== Cuticular hydrocarbons of untreated adult female red flour beetles (Tribolium castaneum) ==

Cuticular hydrocarbons form the waxy outer layer of the insect cuticle. They limit water loss and also act as contact cues between individuals. Virgin adult females of the outbred Croatia 1 strain were kept individually, left untreated as a handling control, and extracted in hexane 18 h later, with several beetles pooled per sample. Compounds were measured by gas chromatography with flame-ionisation detection.

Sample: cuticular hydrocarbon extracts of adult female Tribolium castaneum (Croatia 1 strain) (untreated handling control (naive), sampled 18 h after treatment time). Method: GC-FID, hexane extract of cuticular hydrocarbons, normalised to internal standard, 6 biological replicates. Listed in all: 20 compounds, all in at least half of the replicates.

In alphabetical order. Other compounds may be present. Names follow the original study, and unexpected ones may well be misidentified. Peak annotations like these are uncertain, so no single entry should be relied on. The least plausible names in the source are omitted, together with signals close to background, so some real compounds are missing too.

10-Methylhexacosane or 11-Methylhexacosane or 12-Methylhexacosane
11,15-Dimethylheptacosane
11-Methylhentriacontane or 12-Methylhentriacontane or 13-Methylhentriacontane
11-Methylheptacosane
11-Methylnonacosane or 13-Methylnonacosane or 15-Methylnonacosane
12-Methyloctacosane or 13-Methyloctacosane or 14-Methyloctacosane
13-Methylheptacosane
3-Methylhentriacontane
3-Methylheptacosane
3-Methylhexacosane
3-Methylnonacosane
3-Methyloctacosane
4-Methyloctacosane
Hentriacontane
Heptacosane
Hexacosane
Nonacosane
Octacosane
Pentacosane
Triacontane

All compounds are saturated hydrocarbons: straight-chain alkanes from C25 to C31, plus methyl- and dimethyl-branched alkanes with main chains of 26 to 31 carbons, with branches either near the chain end (3- and 4-methyl) or internal. Identifications rest on retention indices alone, without mass spectra, so several internal methyl positions are reported as unresolved alternatives.